# Androsterone

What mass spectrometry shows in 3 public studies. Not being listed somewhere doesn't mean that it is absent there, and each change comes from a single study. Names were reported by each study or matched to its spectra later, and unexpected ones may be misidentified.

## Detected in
* blood plasma (Homo sapiens)	1 study
* urine (Homo sapiens)	1 study

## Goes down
* morning urine of adult women | systemic lupus erythematosus vs healthy | 4.2-fold (n=15)